Amino acid profiles of bovine mammary epithelial cells given single essential amino acids

Primary mammary epithelial cells from dairy cows were serum-starved overnight and then cultured for 6 h in one of twelve media. The media were complete DMEM-F12, DMEM-F12 lacking all ten essential amino acids, or that depleted medium with one essential amino acid restored to its normal concentration. Cellular amino acids and related amines were measured by targeted LC-MS/MS. The design separates the effect of each essential amino acid on the cells' free amino acid pool, which matters for milk protein synthesis.

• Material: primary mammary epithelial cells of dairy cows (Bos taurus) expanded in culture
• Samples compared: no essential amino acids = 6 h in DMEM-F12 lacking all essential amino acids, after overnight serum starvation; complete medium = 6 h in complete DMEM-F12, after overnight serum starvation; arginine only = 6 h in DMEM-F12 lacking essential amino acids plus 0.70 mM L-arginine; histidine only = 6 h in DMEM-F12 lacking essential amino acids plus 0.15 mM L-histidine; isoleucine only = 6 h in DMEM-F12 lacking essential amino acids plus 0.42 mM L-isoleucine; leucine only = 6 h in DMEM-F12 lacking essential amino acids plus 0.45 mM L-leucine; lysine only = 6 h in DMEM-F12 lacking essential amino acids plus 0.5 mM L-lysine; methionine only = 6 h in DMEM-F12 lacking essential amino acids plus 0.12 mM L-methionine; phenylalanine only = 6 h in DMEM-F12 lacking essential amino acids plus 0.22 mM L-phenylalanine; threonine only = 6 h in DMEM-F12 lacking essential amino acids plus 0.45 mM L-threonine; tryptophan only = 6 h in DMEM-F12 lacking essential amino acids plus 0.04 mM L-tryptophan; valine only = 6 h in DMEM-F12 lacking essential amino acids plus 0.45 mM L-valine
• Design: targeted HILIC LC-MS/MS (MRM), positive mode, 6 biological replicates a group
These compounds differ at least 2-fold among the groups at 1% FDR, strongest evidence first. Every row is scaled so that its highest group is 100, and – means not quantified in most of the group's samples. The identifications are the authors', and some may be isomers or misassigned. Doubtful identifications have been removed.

Molecule	no essential amino acids	complete medium	arginine only	histidine only	isoleucine only	leucine only	lysine only	methionine only	phenylalanine only	threonine only	tryptophan only	valine only
Phenylalanine	4	16	3	3	3	1	2	3	100	2	4	2
Tyrosine	77	9	77	100	36	21	86	66	47	64	74	43
Threonine	31	62	28	32	28	28	28	29	30	100	33	30
Isoleucine	5	20	3	3	100	3	3	3	3	3	5	3
Methionine	34	49	30	35	31	31	32	100	33	27	37	33
Valine	13	26	10	11	10	9	10	9	10	10	13	100
Leucine	12	37	7	9	7	100	8	7	7	7	13	8
Lysine	51	40	31	46	38	29	100	21	16	15	19	30
Glutamine	67	40	70	100	85	60	87	72	89	63	75	70
Creatine	57	37	70	100	81	58	71	58	65	39	48	35
Proline	47	58	100	71	74	60	68	58	71	47	57	55

Each of the restored essential amino acids phenylalanine, threonine, isoleucine, methionine, valine, leucine and lysine is highest in the group that received it. Its level there is clearly above that in cells given complete medium containing all essential amino acids at the same concentrations. Tyrosine is lowest in cells given complete medium; among the single-amino-acid groups it is lowest in the leucine, isoleucine and valine groups. The six replicates per group are separate cultures of the same passaged cell stock, not cells from six different cows.